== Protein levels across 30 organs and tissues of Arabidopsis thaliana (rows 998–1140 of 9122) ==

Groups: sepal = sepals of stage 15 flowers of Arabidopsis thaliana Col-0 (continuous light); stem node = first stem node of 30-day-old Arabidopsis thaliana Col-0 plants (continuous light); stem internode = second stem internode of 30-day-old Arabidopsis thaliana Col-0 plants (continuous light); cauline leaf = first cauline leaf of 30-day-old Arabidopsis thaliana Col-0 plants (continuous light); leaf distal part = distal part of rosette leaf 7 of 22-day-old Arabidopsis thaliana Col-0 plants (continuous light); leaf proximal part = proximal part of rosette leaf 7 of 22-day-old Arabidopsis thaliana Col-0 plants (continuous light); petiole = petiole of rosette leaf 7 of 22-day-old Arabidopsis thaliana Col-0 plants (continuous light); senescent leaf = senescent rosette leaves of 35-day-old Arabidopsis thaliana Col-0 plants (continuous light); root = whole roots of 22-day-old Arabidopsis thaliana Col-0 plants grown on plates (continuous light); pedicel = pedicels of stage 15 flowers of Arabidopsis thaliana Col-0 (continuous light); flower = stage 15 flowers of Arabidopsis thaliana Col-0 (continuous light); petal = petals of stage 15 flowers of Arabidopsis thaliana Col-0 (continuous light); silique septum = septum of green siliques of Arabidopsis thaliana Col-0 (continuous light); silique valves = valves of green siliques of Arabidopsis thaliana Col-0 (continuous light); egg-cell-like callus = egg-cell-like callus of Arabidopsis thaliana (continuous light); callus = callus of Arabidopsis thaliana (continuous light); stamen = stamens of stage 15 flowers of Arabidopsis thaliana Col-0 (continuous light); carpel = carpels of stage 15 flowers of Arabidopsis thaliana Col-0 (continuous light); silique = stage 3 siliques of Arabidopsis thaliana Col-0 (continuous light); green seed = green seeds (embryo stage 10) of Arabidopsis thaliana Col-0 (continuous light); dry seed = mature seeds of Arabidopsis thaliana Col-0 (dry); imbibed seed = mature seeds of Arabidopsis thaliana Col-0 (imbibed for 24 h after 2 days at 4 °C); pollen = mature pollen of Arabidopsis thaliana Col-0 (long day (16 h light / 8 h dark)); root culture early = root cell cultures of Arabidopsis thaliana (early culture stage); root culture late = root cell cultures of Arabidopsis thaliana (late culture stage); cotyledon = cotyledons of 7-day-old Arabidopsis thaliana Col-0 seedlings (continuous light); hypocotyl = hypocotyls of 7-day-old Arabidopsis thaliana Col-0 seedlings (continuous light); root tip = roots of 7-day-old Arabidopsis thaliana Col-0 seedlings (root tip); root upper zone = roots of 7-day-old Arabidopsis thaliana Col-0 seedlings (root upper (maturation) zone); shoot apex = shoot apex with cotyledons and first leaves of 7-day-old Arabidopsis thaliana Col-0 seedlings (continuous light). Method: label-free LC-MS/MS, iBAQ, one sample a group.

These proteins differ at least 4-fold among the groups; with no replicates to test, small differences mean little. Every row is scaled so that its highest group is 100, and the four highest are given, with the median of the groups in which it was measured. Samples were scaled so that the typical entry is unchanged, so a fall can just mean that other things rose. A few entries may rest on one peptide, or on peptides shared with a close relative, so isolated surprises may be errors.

Symbol,Description,Levels
IDH5,"Isocitrate dehydrogenase [NAD] catalytic subunit 5, mitochondrial","pollen (100), senescent leaf (91), cauline leaf (58), root (55), median of 30 (38)"
At3g17020,AT3g17020/K14A17_14,"senescent leaf (100), pollen (99), silique septum (95), stem internode (77), median of 30 (52)"
At2g23900,Putative polygalacturonase,"pollen (100), stamen (15), flower (3), petal (2), median of 23 (<1)"
RPS11C,Small ribosomal subunit protein uS17x,"leaf proximal part (100), shoot apex (98), pollen (86), root tip (80), median of 30 (46)"
CML27,Probable calcium-binding protein CML27,"imbibed seed (100), dry seed (76), sepal (34), root (28), median of 30 (18)"
GAD2,Glutamate decarboxylase 2,"petiole (100), stem node (83), stem internode (80), cotyledon (74), median of 30 (27)"
At3g09930,GDSL esterase/lipase At3g09930,"pollen (100), stamen (21), silique septum (6), flower (4), median of 30 (<1)"
SOUL-1,,"dry seed (100), imbibed seed (96), root (24), root upper zone (23), median of 30 (7)"
CP12-1,"Calvin cycle protein CP12-1, chloroplastic","pedicel (100), silique valves (73), silique septum (71), sepal (63), median of 29 (23)"
EXPA6,Expansin-A6,"leaf proximal part (100), petal (38), pedicel (38), flower (22), median of 30 (9)"
CWINV1,"Beta-fructofuranosidase, insoluble isoenzyme CWINV1","callus (100), root upper zone (53), root (45), root tip (40), median of 30 (6)"
CAP1,Cyclase-associated protein 1,"pollen (100), stem internode (47), stamen (32), petiole (31), median of 30 (19)"
OMR1,"Threonine dehydratase biosynthetic, chloroplastic","dry seed (100), green seed (58), root culture early (20), root culture late (16), median of 30 (2)"
At3g55410,"2-oxoglutarate dehydrogenase, E1 subunit-like protein","pollen (100), senescent leaf (72), root culture early (46), cauline leaf (45), median of 30 (27)"
atpI,"ATP synthase subunit a, chloroplastic","cotyledon (100), shoot apex (57), cauline leaf (56), leaf distal part (54), median of 27 (11)"
TSN1,Ribonuclease TUDOR 1,"pollen (100), imbibed seed (90), green seed (85), dry seed (81), median of 30 (23)"
At4g02530,"Thylakoid lumenal 16.5 kDa protein, chloroplastic","cauline leaf (100), cotyledon (87), leaf distal part (59), leaf proximal part (57), median of 30 (6)"
rps15,Small ribosomal subunit protein uS15c,"leaf distal part (100), shoot apex (67), cotyledon (66), leaf proximal part (58), median of 29 (8)"
AIM1,Peroxisomal fatty acid beta-oxidation multifunctional protein AIM1,"stamen (100), silique septum (79), pollen (76), imbibed seed (53), median of 30 (22)"
At3g07850,Exopolygalacturonase clone GBGA483,"pollen (100), stamen (41), flower (11), petal (6), median of 26 (<1)"
APE1,,"cotyledon (100), cauline leaf (96), leaf distal part (77), leaf proximal part (65), median of 30 (4)"
PME35,Probable pectinesterase/pectinesterase inhibitor 35,"silique septum (100), silique valves (45), stem node (40), stem internode (34), median of 30 (1)"
MPH1,Protein MAINTENANCE OF PSII UNDER HIGH LIGHT 1,"cotyledon (100), cauline leaf (71), leaf distal part (63), leaf proximal part (58), median of 29 (7)"
GDH1,Glutamate dehydrogenase 1,"imbibed seed (100), root culture early (89), dry seed (83), root culture late (56), median of 30 (14)"
SIR,"Assimilatory sulfite reductase (ferredoxin), chloroplastic","petiole (100), cotyledon (98), silique septum (90), leaf proximal part (81), median of 30 (39)"
BOU,Mitochondrial carnitine/acylcarnitine carrier-like protein,"cotyledon (100), cauline leaf (81), leaf proximal part (75), leaf distal part (66), median of 30 (21)"
SDH,Sorbitol dehydrogenase,"cotyledon (100), leaf proximal part (87), cauline leaf (86), hypocotyl (69), median of 30 (24)"
DOX1,Alpha-dioxygenase 1,"root upper zone (100), root (84), silique septum (77), dry seed (52), median of 30 (<1)"
At1g62080,UPF0540 protein At1g62080,"dry seed (100), imbibed seed (100), green seed (45), silique septum (6), median of 9 (4)"
PNSL5,"Photosynthetic NDH subunit of lumenal location 5, chloroplastic","cotyledon (100), cauline leaf (81), leaf proximal part (67), silique valves (65), median of 30 (33)"
At2g36580,Pyruvate kinase,"pollen (100), root culture early (54), root upper zone (52), callus (46), median of 30 (30)"
CLPP5,"ATP-dependent Clp protease proteolytic subunit 5, chloroplastic","cauline leaf (100), cotyledon (74), leaf distal part (64), shoot apex (63), median of 30 (20)"
At1g30710,Berberine bridge enzyme-like 9,"pollen (100), stamen (22), flower (4), petal (3), median of 29 (<1)"
YMF19,ATP synthase protein YMF19,"pollen (100), silique septum (79), stamen (74), sepal (58), median of 30 (39)"
At1g51060,Probable histone H2A.1,"dry seed (100), carpel (51), green seed (48), silique septum (41), median of 30 (15)"
TL17,"Thylakoid lumenal 17.4 kDa protein, chloroplastic","cauline leaf (100), cotyledon (81), silique valves (55), leaf distal part (54), median of 30 (7)"
KAS2,"3-oxoacyl-[acyl-carrier-protein] synthase II, chloroplastic","green seed (100), imbibed seed (87), dry seed (73), cauline leaf (39), median of 30 (13)"
GRP17,Tapetal oleosin GRP-17,"pollen (100), stamen (44), petal (10), sepal (7), median of 12 (<1)"
ENODL19,Early nodulin-like protein 19,"stem node (100), stem internode (84), hypocotyl (83), petiole (59), median of 30 (24)"
AIG2B,Protein AIG2 B,"senescent leaf (100), petiole (45), cauline leaf (45), imbibed seed (37), median of 30 (17)"
HEME2,"Uroporphyrinogen decarboxylase 2, chloroplastic","cotyledon (100), leaf distal part (79), leaf proximal part (74), shoot apex (73), median of 30 (11)"
CYP20-1,Peptidyl-prolyl cis-trans isomerase CYP20-1,"pollen (100), imbibed seed (79), green seed (76), dry seed (74), median of 30 (37)"
AIP1-1,Actin-interacting protein 1-1,"pollen (100), stamen (17), dry seed (8), flower (3), median of 30 (<1)"
GAMMACAL1,"Gamma carbonic anhydrase-like 1, mitochondrial","pollen (100), silique septum (46), stamen (40), silique valves (37), median of 30 (28)"
FRO1,"NADH dehydrogenase [ubiquinone] iron-sulfur protein 4, mitochondrial","pollen (100), stamen (44), leaf proximal part (32), senescent leaf (31), median of 30 (17)"
At3g27200,At3g27200,"green seed (100), dry seed (67), imbibed seed (39), stem node (9), median of 30 (1)"
NDPK2,"Nucleoside diphosphate kinase II, chloroplastic","cotyledon (100), cauline leaf (57), leaf proximal part (52), leaf distal part (48), median of 30 (11)"
HPAT1,Hydroxyproline O-arabinosyltransferase 1,"imbibed seed (100), green seed (51), dry seed (17), root (8), median of 30 (4)"
PGMP,"Phosphoglucomutase, chloroplastic","cotyledon (100), cauline leaf (58), shoot apex (51), leaf proximal part (47), median of 30 (11)"
PLIM2A,LIM domain-containing protein PLIM2a,"pollen (100), stamen (30), stem internode (12), stem node (9), median of 30 (3)"
COX5B-2,"Cytochrome c oxidase subunit 5b-2, mitochondrial","pollen (100), stamen (33), root upper zone (23), senescent leaf (23), median of 30 (12)"
ISPG,"4-hydroxy-3-methylbut-2-en-1-yl diphosphate synthase (ferredoxin), chloroplastic","cotyledon (100), shoot apex (58), leaf distal part (52), leaf proximal part (46), median of 30 (9)"
CSD3,Superoxide dismutase [Cu-Zn] 3,"petiole (100), pollen (96), imbibed seed (93), stem node (83), median of 30 (40)"
PLA2-DELTA,Phospholipase A2-delta,"pollen (100), stamen (9), flower (2), petal (1), median of 9 (<1)"
PIP2-2,Aquaporin PIP2-2,"root upper zone (100), silique septum (91), silique valves (84), root (83), median of 30 (37)"
PME28,Putative pectinesterase/pectinesterase inhibitor 28,"pollen (100), stamen (17), flower (3), silique valves (3), median of 30 (<1)"
UGE1,Bifunctional UDP-glucose 4-epimerase and UDP-xylose 4-epimerase 1,"stamen (100), stem internode (73), silique valves (63), stem node (62), median of 30 (16)"
FLA7,Fasciclin-like arabinogalactan protein 7,"silique valves (100), imbibed seed (85), silique septum (80), stem node (74), median of 30 (41)"
ATPC,"ATP synthase subunit gamma, mitochondrial","pollen (100), senescent leaf (82), stamen (72), root (70), median of 30 (42)"
AOC1,"Allene oxide cyclase 1, chloroplastic","senescent leaf (100), leaf proximal part (16), cotyledon (8), dry seed (7), median of 29 (<1)"
At1g27990,AT1G27990 protein,"imbibed seed (100), dry seed (93), green seed (5), egg-cell-like callus (<1), median of 12 (<1)"
At5g10770,Aspartyl protease family protein At5g10770,"silique septum (100), petal (89), stamen (73), silique valves (53), median of 30 (5)"
CAC3,"Acetyl-coenzyme A carboxylase carboxyl transferase subunit alpha, chloroplastic","green seed (100), cotyledon (40), leaf distal part (34), shoot apex (33), median of 30 (21)"
At5g28840,"GDP-mannose 3,5-epimerase","cotyledon (100), leaf proximal part (73), shoot apex (65), leaf distal part (54), median of 30 (25)"
At1g76160,"Pectinesterase, putative","dry seed (100), imbibed seed (99), silique septum (90), silique valves (76), median of 30 (31)"
PGIP2,Polygalacturonase inhibitor 2,"silique septum (100), senescent leaf (99), stem node (98), cauline leaf (75), median of 30 (14)"
RABE1C,Ras-related protein RABE1c,"pollen (100), stamen (42), sepal (38), leaf distal part (31), median of 30 (23)"
AT5G17340,,"pollen (100), stamen (27), pedicel (6), silique septum (5), median of 15 (1)"
dVPE,Vacuolar-processing enzyme delta-isozyme,"green seed (100), dry seed (6), carpel (5), imbibed seed (5), median of 30 (<1)"
AT4G38810,,"dry seed (100), imbibed seed (88), silique valves (33), sepal (29), median of 30 (8)"
At4g18440,Adenylosuccinate lyase,"leaf distal part (100), cauline leaf (75), leaf proximal part (52), petiole (36), median of 30 (6)"
RPL34B,Large ribosomal subunit protein eL34y,"imbibed seed (100), green seed (83), root tip (69), hypocotyl (65), median of 30 (37)"
PBF1,Proteasome subunit beta type-1,"imbibed seed (100), pollen (59), root culture early (56), dry seed (54), median of 30 (38)"
ARPN,Basic blue protein,"dry seed (100), carpel (72), silique (48), imbibed seed (44), median of 28 (10)"
CP33,"RNA-binding protein CP33, chloroplastic","cotyledon (100), leaf distal part (91), cauline leaf (75), leaf proximal part (62), median of 30 (6)"
PDC1,Pyruvate decarboxylase 1,"callus (100), root culture early (39), root culture late (31), pollen (26), median of 30 (<1)"
PGIP1,Polygalacturonase inhibitor 1,"egg-cell-like callus (100), callus (50), root (43), root culture late (32), median of 30 (6)"
PGDH1,"D-3-phosphoglycerate dehydrogenase 1, chloroplastic","senescent leaf (100), pollen (95), silique septum (90), root upper zone (79), median of 30 (45)"
SCRL2,Defensin-like protein 226,"pollen (100), stamen (13), flower (1), petal (1), median of 7 (1)"
HOL1,Thiocyanate methyltransferase 1,"cotyledon (100), root (83), root upper zone (77), shoot apex (61), median of 30 (7)"
PP2A4,Serine/threonine-protein phosphatase PP2A-4 catalytic subunit,"pollen (100), stamen (43), petal (38), cotyledon (35), median of 30 (25)"
At1g14810,Semialdehyde dehydrogenase family protein,"cotyledon (100), senescent leaf (82), shoot apex (80), cauline leaf (80), median of 30 (33)"
E1 ALPHA,"Pyruvate dehydrogenase E1 component subunit alpha-1, mitochondrial","senescent leaf (100), pollen (91), cauline leaf (87), silique valves (79), median of 30 (47)"
At1g33170,Probable methyltransferase PMT18,"pollen (100), stamen (17), flower (6), silique (4), median of 30 (<1)"
At2g22230,3-hydroxyacyl-[acyl-carrier-protein] dehydratase,"dry seed (100), imbibed seed (92), green seed (69), cotyledon (37), median of 30 (18)"
PDX11,Pyridoxal 5'-phosphate synthase subunit PDX1.1,"cotyledon (100), shoot apex (51), leaf proximal part (47), leaf distal part (44), median of 30 (6)"
FOLD2,Bifunctional protein FolD 2,"leaf proximal part (100), cauline leaf (77), senescent leaf (62), stem internode (60), median of 30 (37)"
At4g34450,Coatomer subunit gamma,"pollen (100), stamen (41), stem internode (40), imbibed seed (36), median of 30 (28)"
GDPDL4,Glycerophosphodiester phosphodiesterase GDPDL4,"dry seed (100), imbibed seed (83), green seed (34), petal (23), median of 30 (10)"
PSB28,"Photosystem II reaction center PSB28 protein, chloroplastic","cotyledon (100), leaf distal part (78), cauline leaf (74), shoot apex (62), median of 29 (17)"
PSAG,"Photosystem I reaction center subunit V, chloroplastic","cauline leaf (100), leaf proximal part (74), leaf distal part (73), shoot apex (47), median of 28 (7)"
ALDH11A3,NADP-dependent glyceraldehyde-3-phosphate dehydrogenase,"leaf proximal part (100), leaf distal part (95), petiole (86), pedicel (62), median of 30 (32)"
PYD1,"Dihydropyrimidine dehydrogenase (NADP(+)), chloroplastic","root culture late (100), silique valves (99), imbibed seed (91), dry seed (84), median of 30 (23)"
At1g10590,At1g10590/F20B24_1,"pollen (100), dry seed (94), imbibed seed (68), leaf proximal part (49), median of 30 (22)"
At2g27730,"Uncharacterized protein At2g27730, mitochondrial","pollen (100), imbibed seed (56), dry seed (53), stem internode (31), median of 30 (17)"
At5g01750,Protein LURP-one-related 15,"cotyledon (100), leaf distal part (92), leaf proximal part (86), petiole (64), median of 30 (10)"
ASD2,Alpha-L-arabinofuranosidase 2,"green seed (100), dry seed (51), imbibed seed (38), silique septum (3), median of 30 (<1)"
At5g55070,"Dihydrolipoyllysine-residue succinyltransferase component of 2-oxoglutarate dehydrogenase complex 1, mitochondrial","pollen (100), senescent leaf (88), root culture early (62), root culture late (54), median of 30 (31)"
PLIM2C,LIM domain-containing protein PLIM2c,"pollen (100), stamen (12), flower (1), petal (1), median of 23 (<1)"
PPC2,Phosphoenolpyruvate carboxylase 2,"leaf proximal part (100), cauline leaf (95), leaf distal part (91), petiole (71), median of 30 (28)"
PGD3,"6-phosphogluconate dehydrogenase, decarboxylating 3, chloroplastic","root culture late (100), root (94), dry seed (72), root culture early (70), median of 30 (39)"
At3g54400,Peptidase A1 domain-containing protein,"dry seed (100), imbibed seed (92), pedicel (59), cauline leaf (54), median of 30 (36)"
CPN10-2,"10 kDa chaperonin 2, chloroplastic","cotyledon (100), leaf distal part (68), cauline leaf (50), petiole (49), median of 30 (13)"
CIB22,NADH dehydrogenase [ubiquinone] 1 beta subcomplex subunit 9,"pollen (100), stamen (36), sepal (30), silique valves (29), median of 30 (16)"
CAR7,Protein C2-DOMAIN ABA-RELATED 7,"dry seed (100), imbibed seed (76), pollen (45), senescent leaf (18), median of 30 (3)"
At1g75300,At1g75300,"silique septum (100), silique valves (94), stem internode (90), stem node (81), median of 30 (10)"
VTE1,"Tocopherol cyclase, chloroplastic","imbibed seed (100), dry seed (94), silique valves (42), green seed (33), median of 30 (6)"
At1g56190,"Phosphoglycerate kinase 2, chloroplastic","silique valves (100), cotyledon (91), cauline leaf (78), sepal (58), median of 30 (31)"
DAP,"LL-diaminopimelate aminotransferase, chloroplastic","cotyledon (100), shoot apex (84), leaf proximal part (74), leaf distal part (71), median of 30 (38)"
AT2G30200,,"green seed (100), cotyledon (57), shoot apex (51), cauline leaf (47), median of 30 (26)"
BFRUCT3,"Acid beta-fructofuranosidase 3, vacuolar","root upper zone (100), pollen (92), root (87), root tip (58), median of 30 (11)"
At4g02290,Endoglucanase 17,"stamen (100), petal (62), pedicel (34), flower (28), median of 30 (6)"
At2g04520,Eukaryotic translation initiation factor 4C,"pollen (100), imbibed seed (50), dry seed (40), root culture early (28), median of 30 (16)"
GPX1,"Phospholipid hydroperoxide glutathione peroxidase 1, chloroplastic","cauline leaf (100), cotyledon (79), leaf proximal part (64), leaf distal part (51), median of 30 (11)"
RPL7C,Large ribosomal subunit protein uL30x,"pollen (100), imbibed seed (83), dry seed (72), green seed (64), median of 30 (26)"
SUMO1,Small ubiquitin-related modifier 1,"root culture early (100), egg-cell-like callus (66), root culture late (64), silique (55), median of 30 (31)"
PMEI1,Pectinesterase inhibitor 1,"pollen (100), stamen (14), flower (3), silique septum (2), median of 24 (<1)"
PER21,Peroxidase 21,"root upper zone (100), root (83), root tip (65), hypocotyl (42), median of 30 (2)"
SUR1,S-alkyl-thiohydroximate lyase SUR1,"silique septum (100), petiole (52), hypocotyl (46), cauline leaf (35), median of 30 (8)"
NSP1,Thiohydroximate-O-sulfate sulfur/sulfate-lyase (nitrile-forming) NSP1,"hypocotyl (100), root (80), root upper zone (70), senescent leaf (27), median of 30 (2)"
PAP4,"Probable plastid-lipid-associated protein 4, chloroplastic","silique valves (100), silique septum (63), cauline leaf (37), dry seed (37), median of 30 (8)"
LACS5,Long chain acyl-CoA synthetase 5,"pollen (100), stamen (18), flower (4), petal (3), median of 28 (<1)"
PAE1,Proteasome subunit alpha type-5-A,"dry seed (100), root culture early (75), pollen (70), imbibed seed (61), median of 30 (32)"
PDF1.1,Defensin-like protein 13,"dry seed (100), imbibed seed (47), callus (2), hypocotyl (<1), median of 11 (<1)"
MLP31,MLP-like protein 31,"dry seed (100), imbibed seed (79), petiole (16), hypocotyl (13), median of 29 (<1)"
ROH1A,Protein ROH1A,"pollen (100), stamen (17), flower (3), petal (2), median of 29 (<1)"
APS2,ATP sulfurylase 2,"pollen (100), cotyledon (38), shoot apex (25), leaf distal part (23), median of 30 (11)"
EXPA11,Expansin-A11,"petal (100), stamen (50), hypocotyl (29), pedicel (24), median of 30 (6)"
AT1G11765,,"pollen (100), stamen (12), flower (2), petal (2), median of 13 (<1)"
VSP2,Vegetative storage protein 2,"silique valves (100), silique (82), carpel (79), pedicel (73), median of 29 (4)"
CYP79F1,Dihomomethionine N-hydroxylase,"silique septum (100), cauline leaf (33), petiole (23), stem node (22), median of 30 (<1)"
RPL4A,Large ribosomal subunit protein uL4z,"pollen (100), cotyledon (64), root upper zone (61), leaf distal part (56), median of 30 (34)"
AOC4,"Allene oxide cyclase 4, chloroplastic","silique septum (100), stamen (70), callus (64), petal (61), median of 30 (21)"
GLN1-1,Glutamine synthetase cytosolic isozyme 1-1,"senescent leaf (100), silique valves (68), silique septum (68), stem node (50), median of 30 (19)"
At5g03900,"Uncharacterized protein At5g03900, chloroplastic","dry seed (100), cotyledon (7), cauline leaf (6), leaf proximal part (5), median of 30 (1)"
MPK8,Mitogen-activated protein kinase 8,"pollen (100), stamen (16), root tip (5), flower (5), median of 30 (2)"
PVA21,Vesicle-associated protein 2-1,"pollen (100), stamen (16), flower (6), silique valves (4), median of 30 (2)"
PAE8,Pectin acetylesterase 8,"silique valves (100), silique septum (68), cauline leaf (6), senescent leaf (6), median of 30 (<1)"
CML25,Probable calcium-binding protein CML25,"pollen (100), stamen (10), flower (2), sepal (<1), median of 23 (<1)"
VHA-G3,V-type proton ATPase subunit G3,"pollen (100), stamen (19), flower (4), petal (3), median of 20 (<1)"
EXPA24,Expansin-A24,"pollen (100), stamen (18), flower (3), petal (3), median of 28 (<1)"
LTA2,"Dihydrolipoyllysine-residue acetyltransferase component 4 of pyruvate dehydrogenase complex, chloroplastic","green seed (100), leaf proximal part (65), cotyledon (55), leaf distal part (47), median of 30 (27)"
ASPG1,Protein ASPARTIC PROTEASE IN GUARD CELL 1,"silique septum (100), green seed (89), dry seed (71), egg-cell-like callus (71), median of 30 (27)"